**Metabolites in Salmonella Typhimurium DT104 cells grown in tryptic soy broth, sampled at the start of incubation**

Salmonella enterica serovar Typhimurium DT104, a multidrug-resistant enteric pathogen, was suspended in tryptic soy broth with plain MOPS buffer in place of yerba mate extract. Cells were collected on filters at the start of incubation and extracted with cold acetonitrile–methanol–water. The extracts were analysed by ion-pairing reverse-phase LC-MS in negative mode, with names assigned against an in-house library of standards.

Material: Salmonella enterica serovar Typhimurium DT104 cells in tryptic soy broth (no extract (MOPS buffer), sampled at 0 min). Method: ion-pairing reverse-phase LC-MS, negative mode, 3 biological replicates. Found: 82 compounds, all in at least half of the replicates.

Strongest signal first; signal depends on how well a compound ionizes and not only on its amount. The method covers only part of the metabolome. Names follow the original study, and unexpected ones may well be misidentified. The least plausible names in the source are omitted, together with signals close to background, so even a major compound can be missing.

metabolite	found_in
Glutamic acid	3/3
Succinic acid	3/3
Pyroglutamic acid	3/3
Phenylalanine	3/3
Lactic acid	3/3
Citric acid	2/3
Leucine	3/3
Valine	3/3
Tyrosine	3/3
Methionine	3/3
Isoleucine	3/3
2-Oxoglutaric acid	3/3
Malic acid	3/3
Glutathione	3/3
Threonine	3/3
Isocitric acid	3/3
Cystine	3/3
Glucose 6-phosphate	3/3
Asparagine	3/3
Glyceric acid	3/3
Proline	3/3
Citramalic acid	3/3
UDP-glucose	3/3
Pyruvic acid	3/3
Carbamoylaspartic acid	3/3
3-Methyl-2-oxobutanoic acid	3/3
Glucose 1-phosphate	2/3
Dihydroxyacetone phosphate	3/3
Gluconic acid	3/3
6-Phosphogluconic acid	3/3
NAD+	3/3
Fumaric acid	3/3
Aconitic acid	3/3
Histidine	3/3
UDP-N-acetylglucosamine	3/3
Sedoheptulose 7-phosphate	3/3
Arginine	3/3
Trehalose	3/3
N-Acetylglutamic acid	3/3
N-Acetylornithine	3/3
Nicotinic acid	3/3
3-Phosphoglyceric acid	3/3
Hydroxyisocaproic acid	3/3
AMP	2/3
UMP	3/3
2,3-Dihydroxybenzoic acid	3/3
Hydroxybenzoic acid	3/3
Citrulline	2/3
Fructose 1,6-bisphosphate	3/3
Phenyllactic acid	3/3
IMP	3/3
Phenylpyruvic acid	3/3
Ribose phosphate	3/3
2-Isopropylmalic acid	3/3
Glucaric acid	3/3
Alanine	3/3
CMP	3/3
Glucosamine phosphate	3/3
N-Acetyllysine	3/3
Uracil	3/3
Sedoheptulose 1,7-bisphosphate	3/3
Allantoin	3/3
GMP	3/3
N-Acetylglutamine	3/3
NADP+	3/3
FMN	3/3
Shikimate 3-phosphate	3/3
2-Aminoadipic acid	3/3
Guanosine	3/3
Uridine	3/3
Dihydroorotic acid	3/3
FAD	3/3
Quinolinic acid	3/3
Hydroxyproline	3/3
Acetylphosphate	3/3
Xanthosine 5'-monophosphate	3/3
Ornithine	3/3
2-Keto-gluconic acid	3/3
dTMP	3/3
2-Deoxyribose 5-phosphate	2/3
Phosphoserine	3/3
2-Oxo-4-methylthiobutanoic acid	2/3

Glutamic acid ranks highest, consistent with its role as the main intracellular osmolyte and nitrogen carrier in enteric bacteria, followed by succinic and pyroglutamic acids. Intermediates of the TCA cycle, glycolysis, the pentose phosphate pathway and peptidoglycan precursor synthesis, such as UDP-N-acetylglucosamine, are also detected. Because the cells were filtered from a rich broth, some amino acids may partly reflect medium carried over with the cells.